## Plasma triacylglycerol species in leptin-deficient ob/ob mice on a high-fat diet versus chow

Leptin-deficient ob/ob mice overeat, and on a carbohydrate-rich chow diet they show strongly increased hepatic de novo lipogenesis. Here male ob/ob mice were either kept on chow or switched at 12 weeks of age to a 55%-fat diet, which suppresses lipogenesis, and were killed at 4 months. Plasma triacylglycerols were measured by direct-infusion mass spectrometry as sum compositions of total carbons and double bonds.

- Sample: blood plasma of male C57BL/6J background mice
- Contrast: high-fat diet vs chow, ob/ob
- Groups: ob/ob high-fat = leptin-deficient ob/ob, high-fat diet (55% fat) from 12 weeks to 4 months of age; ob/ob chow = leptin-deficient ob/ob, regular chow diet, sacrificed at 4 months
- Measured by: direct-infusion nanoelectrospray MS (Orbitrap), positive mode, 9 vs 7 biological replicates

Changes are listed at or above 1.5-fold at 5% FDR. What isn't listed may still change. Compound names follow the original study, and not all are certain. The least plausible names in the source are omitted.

Of 35 compounds tested, 10 were higher and 5 lower in “ob/ob high-fat” than in “ob/ob chow”.

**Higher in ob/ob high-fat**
- TG 52:5: 9.1x, 9/9 agree
- TG 58:10: 5x, 8/9 agree
- TG 58:9: 3.8x, 9/9 agree
- TG 56:9: 3.8x, 9/9 agree
- TG 54:5: 3.6x, 9/9 agree
- TG 50:4: 3.2x, 9/9 agree
- TG 52:4: 3x, 9/9 agree
- TG 54:7: 2.8x, 9/9 agree
- TG 54:6: 2.5x, 9/9 agree
- TG 54:4: 2.1x, 9/9 agree

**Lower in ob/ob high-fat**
- TG 56:3: 5.1x, 9/9 agree
- TG 52:2: 3.5x, 9/9 agree
- TG 50:1: 3.4x, 9/9 agree
- TG 54:3: 2.7x, 9/9 agree
- TG 50:2: 2x, 9/9 agree

The high-fat diet lowers less unsaturated species such as TG 56:3, 52:2, 50:1 and 54:3 and raises more unsaturated ones, led by TG 52:5, 58:10 and 58:9. On chow, ob/ob mice sit at the lipogenic extreme, and wild-type mice on chow already resemble ob/ob mice on the high-fat diet for these species. Polyunsaturated increases may partly reflect the unspecified composition of the dietary fat.